# PI 16:0_18:1

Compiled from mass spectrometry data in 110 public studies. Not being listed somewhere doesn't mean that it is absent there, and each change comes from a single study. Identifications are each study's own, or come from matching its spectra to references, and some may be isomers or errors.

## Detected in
  blood plasma (Homo sapiens) — 10 studies
  liver (Mus musculus) — 5 studies
  blood serum (Homo sapiens) — 4 studies
  blood serum (Mus musculus) — 3 studies
  blood serum (Rattus norvegicus) — 3 studies
  HCT116 cells (Homo sapiens) — 2 studies
  breast milk (Homo sapiens) — 2 studies
  blood plasma (Mus musculus) — 2 studies
  heart (Mus musculus) — 2 studies
  colon contents (Mus musculus) — 2 studies
  colon (Mus musculus) — 2 studies
  skin (Mus musculus) — 2 studies
  embryo (Anopheles gambiae) — 1 study
  milk (Bos grunniens) — 1 study
  blood serum (Bos taurus) — 1 study
  milk (Bos taurus) — 1 study
  mammary epithelial cells (Bos taurus) — 1 study
  milk (Bubalus bubalis) — 1 study
  seed (Camellia weiningensis) — 1 study
  milk (Camelus bactrianus) — 1 study
  cultured cells (Candida albicans) — 1 study
  cultured cells (Candida glabrata) — 1 study
  lung (Canis lupus familiaris) — 1 study
  lung (Canis lupus familiaris with Toxocara canis) — 1 study
  blood plasma (Capra hircus) — 1 study
  milk (Capra hircus) — 1 study
  seed (Coffea arabica) — 1 study
  CHO-K1 cells (Cricetulus griseus) — 1 study
  whole adult (Drosophila melanogaster) — 1 study
  milk (Equus asinus) — 1 study
  milk (Equus caballus) — 1 study
  cecal contents (Gallus gallus) — 1 study
  blood serum (Gallus gallus) — 1 study
  blood (Homo sapiens) — 1 study
  liver (Homo sapiens) — 1 study
  HONE-1 cells (Homo sapiens) — 1 study
  HCCLM3 cells (Homo sapiens) — 1 study
  HEK293T cells (Homo sapiens) — 1 study
  colorectal tumor (Homo sapiens) — 1 study
  breast cancer xenograft (Homo sapiens with Mus musculus) — 1 study
  breast cancer xenograft (Homo sapiens with Mus musculus with Gallus gallus) — 1 study
  LIM1215 cells (Homo sapiens) — 1 study
  diabetic foot ulcer (Homo sapiens with Staphylococcus aureus) — 1 study
  NCI-H460 cells (Homo sapiens) — 1 study
  HEC-1-B cells (Homo sapiens) — 1 study
  tear fluid (Homo sapiens) — 1 study
  N/TERT-1 cells (Homo sapiens) — 1 study
  kidney (Homo sapiens) — 1 study
  bronchial epithelial lining fluid (Homo sapiens) — 1 study
  sputum (Homo sapiens) — 1 study
  Ramos cells (Homo sapiens) — 1 study
  urine (Homo sapiens) — 1 study
  meningioma (Homo sapiens) — 1 study
  semen (Homo sapiens) — 1 study
  HepG2 cells (Homo sapiens) — 1 study
  milk (Homo sapiens) — 1 study
  OVCAR-8 cells (Homo sapiens) — 1 study
  786-O cells (Homo sapiens) — 1 study
  cerebral cortex (Homo sapiens) — 1 study
  breast cancer cell lines (Homo sapiens) — 1 study
  cultured cells (Komagataella phaffii) — 1 study
  larva (Lysiphlebia japonica) — 1 study
  pupa (Lysiphlebia japonica) — 1 study
  gastrocnemius muscle (Mus musculus) — 1 study
  enthesis interstitial fluid (Mus musculus) — 1 study
  EO771 cells (Mus musculus) — 1 study
  cancer-associated adipocytes (Mus musculus) — 1 study
  sperm (Mus musculus) — 1 study
  feces (Mus musculus) — 1 study
  group 2 innate lymphoid cells (Mus musculus) — 1 study
  RAW264.7 cells (Mus musculus) — 1 study
  BV-2 cells (Mus musculus) — 1 study
  skin wound (Mus musculus) — 1 study
  skeletal muscle (Mus musculus) — 1 study
  inguinal white adipose tissue (Mus musculus) — 1 study
  C2C12 cells (Mus musculus) — 1 study
  milk (Mus musculus) — 1 study
  liver tumor (Mus musculus) — 1 study
  colorectal tumor (Mus musculus) — 1 study
  colon contents (Mus musculus with Toxoplasma gondii) — 1 study
  CD8-positive T cells (Mus musculus) — 1 study
  embryonic stem cells (Mus musculus) — 1 study
  brain (Mus musculus) — 1 study
  kidney (Mus musculus) — 1 study
  megakaryocytes (Mus musculus) — 1 study
  milk (Ovis aries) — 1 study
  root (Paeonia lactiflora) — 1 study
  leaf (Piper sarmentosum) — 1 study
  flower (Piper sarmentosum) — 1 study
  cecal content (Rattus norvegicus) — 1 study
  blood plasma (Rattus norvegicus) — 1 study
  INS-1 cells (Rattus norvegicus) — 1 study
  tuber (Solanum tuberosum) — 1 study
  oocytes (Sus scrofa) — 1 study
  blood plasma (Sus scrofa) — 1 study
  backfat (Sus scrofa) — 1 study
  heart (Sus scrofa) — 1 study
  milk (Sus scrofa) — 1 study
  liver (Sus scrofa) — 1 study
  larva (Thitarodes xiaojinensis) — 1 study
  larva (Thitarodes xiaojinensis with Ophiocordyceps sinensis) — 1 study
  blubber (Tursiops truncatus) — 1 study
  berry (Vitis vinifera) — 1 study
  cultured cells (Yarrowia lipolytica) — 1 study

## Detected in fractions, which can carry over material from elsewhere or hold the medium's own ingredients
  Huh7 cells, Golgi apparatus (Homo sapiens) — 1 study
  bone marrow-derived macrophages, culture medium (Mus musculus) — 1 study

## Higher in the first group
  transplant recipients at acute GvHD onset vs healthy sibling donors — EDTA blood plasma of adults — 1.7× (n=12)
  24 h activation vs naive (0 h) — splenic CD8+ T cells from 8-week-old C57BL/6J mice, cultured in vitro — 4.4× (n=3)
  48 h activation vs naive (0 h) — splenic CD8+ T cells from 8-week-old C57BL/6J mice, cultured in vitro — 87× (n=3)
  96 h after activation vs naive (0 h) — splenic CD8+ T cells from 8-week-old C57BL/6J mice, cultured in vitro — 19× (n=3)
  DSS-induced colitis vs healthy control — colon tissue of male C57BL/6 mice — 2× (n=6)
  ASN2 deletion vs wild type, both 3 h in DMEM — Candida glabrata cells incubated in DMEM — 1.7× (n=6)
  Triacsin C vs DMSO vehicle, both 7 days with thrombopoietin — megakaryocytes from bone marrow of C57BL/6J mice — 2.1× (n=3)
  MMD knockout vs non-targeting control — human OVCAR-8 ovarian carcinoma cells — 2.7× (n=3)
  pupae vs 3-day-old larvae — whole bodies of the parasitoid wasp Lysiphlebia japonica dissected from cotton-melon aphids — 2.5× (n=6)
  BCR knockout vs wild type, both with oligomycin (1 µM overnight) — human Ramos Burkitt lymphoma cells — 1.5× (n=4)
  Rhein hydrogel vs vehicle — biofilm-infected diabetic skin wound tissue of C57BL/6J mice — 2.2× (n=3)

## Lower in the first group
  spontaneously hypertensive rats vs Wistar-Kyoto rats — blood plasma of 40-week-old rats — 2.4× (n=6)
  LPS (4 h) then ATP (30 min) vs unstimulated, wild type — culture supernatant of mouse bone marrow-derived macrophages — 1.6× (n=8)
  ACAA1 deletion vs wild type, both 3 h in DMEM — Candida glabrata cells incubated in DMEM — 1.6× (n=6)
  palmitoleic acid (5 µM, 2 days) vs DMSO — mouse EO771 breast cancer cells — 2.6× (n=3)
  oligomycin (1 µM overnight) vs untreated, wild type — human Ramos Burkitt lymphoma cells — 1.5× (n=4)